Fecal polar metabolites in human infants at 12 months compared with 6 months

Stool from the same vaginally born infants, at increased risk of allergy but not developing it, was compared at 12 and at 6 months of age. This is the period in which complementary foods increase and breastfeeding often stops. A targeted LC-MS assay in negative mode measured polar host and microbial metabolites.

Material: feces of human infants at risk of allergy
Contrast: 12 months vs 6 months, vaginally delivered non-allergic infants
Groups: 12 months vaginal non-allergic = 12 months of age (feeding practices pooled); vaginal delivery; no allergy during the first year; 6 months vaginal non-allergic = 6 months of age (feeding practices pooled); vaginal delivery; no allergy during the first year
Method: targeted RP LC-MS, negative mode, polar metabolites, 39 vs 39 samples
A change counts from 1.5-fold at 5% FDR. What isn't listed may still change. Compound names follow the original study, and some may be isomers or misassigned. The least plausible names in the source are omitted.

Of 65 compounds compared, 13 were higher and 12 lower in “12 months vaginal non-allergic” than in “6 months vaginal non-allergic”.

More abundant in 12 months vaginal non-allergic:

| name | factor | q |
| --- | --- | --- |
| Protocatechuic acid | 9.1× | 4e-07 |
| 4-Hydroxyphenylpropionic acid | 8× | 1e-05 |
| 3,4-Dihydroxyphenylacetic acid | 5.9× | 0.002 |
| 4-Hydroxyphenylacetic acid | 5.1× | 0.0002 |
| 4-Hydroxybenzoic acid | 4.9× | 2e-08 |
| Citrulline | 3.5× | 3e-06 |
| Homocarnosine | 3.5× | 0.002 |
| Syringic acid | 2.8× | 0.003 |
| 3-Hydroxybenzoic acid | 2.4× | 0.0002 |
| Glutamine | 2.2× | 0.002 |
| Phenylacetic acid | 2.1× | 0.004 |
| Pantothenic acid | 1.8× | 0.04 |
| Pyridoxal | 1.7× | 0.005 |

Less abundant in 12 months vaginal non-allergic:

| molecule | factor | q |
| --- | --- | --- |
| Pyroglutamic acid | 4.7× | 2e-08 |
| Pregnenolone sulfate | 4.3× | 9e-06 |
| 4-Hydroxyphenyllactic acid | 4.3× | 1e-05 |
| Pyruvic acid | 3.8× | 4e-07 |
| Xylitol | 3.2× | 0.0002 |
| Uric acid | 3.1× | 0.02 |
| Citric acid | 3× | 0.003 |
| Hippuric acid | 2.7× | 0.02 |
| Sorbitol | 2.6× | 0.02 |
| 1,3-Dimethyluric acid | 2.5× | 0.004 |
| 4-Hydroxyhippuric acid | 2.2× | 0.01 |
| 2-Hydroxybutyric acid | 2.1× | 0.0002 |

Several phenolic acids, including protocatechuic, 4-hydroxyphenylpropionic, 3,4-dihydroxyphenylacetic and syringic acid, rise strongly. Gut bacteria produce such compounds from plant polyphenols and aromatic amino acids, which fits a more varied diet. 4-Hydroxyphenyllactic acid, typical of the breastfed infant gut, falls, along with pyroglutamic, citric and uric acid.